Title: Aromatic amino acids and methionine-cycle metabolites in Fistulifera (Navicula) pelliculosa cells grown with vitamin B12 under low light

Cells of the diatom Fistulifera pelliculosa (formerly Navicula pelliculosa, strain CCMP 543) were filtered from exponential-phase cultures grown in cobalamin-replete medium at low light. They were extracted for small polar metabolites and analysed by reverse-phase LC-MS in positive mode. This diatom can make methionine without vitamin B12, because it has a B12-independent methionine synthase alongside the B12-dependent one.

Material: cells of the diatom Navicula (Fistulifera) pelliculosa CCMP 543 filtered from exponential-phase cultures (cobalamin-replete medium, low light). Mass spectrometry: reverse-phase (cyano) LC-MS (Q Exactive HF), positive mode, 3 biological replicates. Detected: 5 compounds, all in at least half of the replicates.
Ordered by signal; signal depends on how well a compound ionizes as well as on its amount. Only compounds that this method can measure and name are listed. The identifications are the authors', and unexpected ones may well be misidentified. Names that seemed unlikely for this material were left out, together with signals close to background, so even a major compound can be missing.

{"rank": 1, "name": "Phenylalanine"}
{"rank": 2, "name": "Tyrosine"}
{"rank": 3, "name": "Tryptophan"}
{"rank": 4, "name": "5'-Methylthioadenosine"}
{"rank": 5, "name": "S-Adenosylhomocysteine"}

The compounds listed are the three aromatic amino acids and two methionine-cycle by-products, 5'-methylthioadenosine and S-adenosylhomocysteine. Phenylalanine gives by far the strongest signal. Electrospray response also differs between compounds, so the order reflects signal as much as amount.